# Dihydroxybenzoic acid

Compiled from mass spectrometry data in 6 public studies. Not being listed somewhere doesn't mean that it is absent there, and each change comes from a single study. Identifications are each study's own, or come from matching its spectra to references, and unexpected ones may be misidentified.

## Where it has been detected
* urine (Homo sapiens) — 1 study
* colon (Macaca fascicularis) — 1 study
* blood plasma (Mus musculus) — 1 study
* berry (Ribes nigrum) — 1 study
* whole plant (Spirodela polyrhiza) — 1 study

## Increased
* 0.4 mM vs 2.0 mM ammonium, in xylem sap of greenhouse-grown Populus × canescens clone INRA 717-1B4 plants: 2.2-fold (n=6)
* 8.0 mM vs 2.0 mM ammonium, in xylem sap of greenhouse-grown Populus × canescens clone INRA 717-1B4 plants: 1.6-fold (n=6)
* 0.4 mM vs 2.0 mM nitrate, in xylem sap of greenhouse-grown Populus × canescens clone INRA 717-1B4 plants: 2.8-fold (n=5)

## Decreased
* nitrate vs ammonium, both at 2.0 mM, in xylem sap of greenhouse-grown Populus × canescens clone INRA 717-1B4 plants: 2.7-fold (n=6)
* nitrate vs ammonium, both at 0.4 mM, in xylem sap of greenhouse-grown Populus × canescens clone INRA 717-1B4 plants: 2.1-fold (n=5)
* nitrate vs ammonium, both at 8.0 mM, in xylem sap of greenhouse-grown Populus × canescens clone INRA 717-1B4 plants: 3.7-fold (n=6)